Serum metabolite changes in BALB/c mice at the acute stage of Babesia microti infection (negative mode)

Babesia microti is a tick-borne protozoan that invades red blood cells and causes babesiosis, with hemolytic anemia and liver involvement in severe cases. Female BALB/c mice were injected intraperitoneally with 10^7 infected red blood cells. Their serum was collected 9 days later, at the acute stage of infection, and compared with serum from uninfected mice using reverse-phase LC-MS in negative ion mode.

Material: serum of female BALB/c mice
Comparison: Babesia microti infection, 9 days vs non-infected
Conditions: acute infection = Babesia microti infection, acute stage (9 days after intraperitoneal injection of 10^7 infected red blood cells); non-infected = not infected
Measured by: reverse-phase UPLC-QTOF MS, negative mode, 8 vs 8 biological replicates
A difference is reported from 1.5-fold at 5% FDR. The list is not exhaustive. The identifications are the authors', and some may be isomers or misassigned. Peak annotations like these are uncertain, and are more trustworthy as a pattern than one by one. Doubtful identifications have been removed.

Of 79 compounds tested, 7 were higher and 14 lower in “acute infection” than in “non-infected”.

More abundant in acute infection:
molecule,fold
Taurocholic acid,27×
Tauroursodeoxycholic acid,5.7×
Thymidine,2.6×
Pyroglutamic acid,1.8×
LPE 22:6,1.8×
Allantoin,1.7×
Isovalerylglycine,1.6×

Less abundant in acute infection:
molecule,fold
12-HETE,30×
Hippuric acid,5.4×
Indoxyl sulfate,4.5×
13-HODE,3.1×
Hydrocinnamic acid,2.7×
Glycerol 3-phosphate,2.4×
3-Hydroxydecanoic acid,2.1×
3-Hydroxyoctanoic acid,1.9×
Arachidonic acid,1.8×
3-Methyl-2-oxobutanoic acid,1.8×
Taurine,1.7×
Xanthosine,1.7×
Glycerophosphocholine,1.6×
FA 20:3,1.6×

Taurine-conjugated bile acids rise the most, with taurocholic acid up about 27-fold and tauroursodeoxycholic acid up about 6-fold, which fits liver or biliary involvement. Hippuric acid, indoxyl sulfate and hydrocinnamic acid are gut-microbial products, and their fall may reflect reduced food intake or altered gut flora in sick animals. The 30-fold drop in 12-HETE should be read with care, because serum 12-HETE comes largely from platelets activated during clotting.